**PC O-18:0_20:4**

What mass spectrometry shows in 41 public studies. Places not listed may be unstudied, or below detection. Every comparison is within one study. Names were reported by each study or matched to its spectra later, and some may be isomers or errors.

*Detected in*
  blood plasma (Homo sapiens) [5 studies]
  blood serum (Homo sapiens) [4 studies]
  liver (Mus musculus) [2 studies]
  blood serum (Mus musculus) [2 studies]
  blood serum (Bos taurus) [1 study]
  liver (Canis lupus familiaris) [1 study]
  blood plasma (Gallus gallus) [1 study]
  blood plasma (Gallus gallus with Mycoplasma synoviae) [1 study]
  HCT116 cells (Homo sapiens) [1 study]
  blood (Homo sapiens) [1 study]
  HEK293T cells (Homo sapiens) [1 study]
  colorectal tumor (Homo sapiens) [1 study]
  breast cancer xenograft (Homo sapiens with Mus musculus) [1 study]
  breast cancer xenograft (Homo sapiens with Mus musculus with Gallus gallus) [1 study]
  NCI-H460 cells (Homo sapiens) [1 study]
  HEC-1-B cells (Homo sapiens) [1 study]
  skin fibroblasts (Homo sapiens) [1 study]
  786-O xenograft tumor (Homo sapiens with Mus musculus) [1 study]
  gastric cancer cell lines (Homo sapiens) [1 study]
  meningioma (Homo sapiens) [1 study]
  OVCAR-8 cells (Homo sapiens) [1 study]
  786-O cells (Homo sapiens) [1 study]
  PANC-1 cells (Homo sapiens) [1 study]
  SW1990 cells (Homo sapiens) [1 study]
  skin wound (Mus musculus) [1 study]
  heart (Mus musculus) [1 study]
  blood plasma (Mus musculus) [1 study]
  skin (Mus musculus) [1 study]
  colon (Mus musculus) [1 study]
  C2C12 cells (Mus musculus) [1 study]
  subcutaneous adipose tissue (Mus musculus) [1 study]
  kidney (Mus musculus) [1 study]
  megakaryocytes (Mus musculus) [1 study]
  cerebral cortex (Mus musculus) [1 study]
  hippocampus (Mus musculus) [1 study]
  liver (Sus scrofa) [1 study]
  blood serum (Sus scrofa) [1 study]

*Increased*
  chick CAM engraftment vs ex vivo slice culture, day 9 [human primary triple-negative breast cancer patient-derived xenograft tumour tissue]: 3.5x (n=3)
  day 9 vs day 2 on chick CAM, fresh fragments [human primary triple-negative breast cancer patient-derived xenograft tumour tissue]: 1.9x (n=3)
  pre-IBD (high-fat diet plus antibiotics) vs healthy control [colon tissue of mice]: 2.5x (n=6)
  aged (12 months) vs young (8 weeks), both after ischemia-reperfusion injury [kidneys of male C57BL/6J mice]: 1.7x (n=3)
  high-fat diet vs normal control chow [kidneys of 8-month-old female C57BL/6J mice]: 1.8x (n=3)
  grade II (atypical) vs grade I (benign) meningioma [human meningioma tumour tissue]: 1.5x (n=16)
  grade III (anaplastic) vs grade I (benign) meningioma [human meningioma tumour tissue]: 2.2x (n=6)
  beinaglutide vs vehicle (7 weeks), both on a high-fat diet [abdominal subcutaneous adipose tissue of C57BL/6J mice]: 2.1x (n=6)

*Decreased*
  ECI2 overexpression vs negative control vector [human HCT116 colorectal cancer cells]: 3.8x (n=3)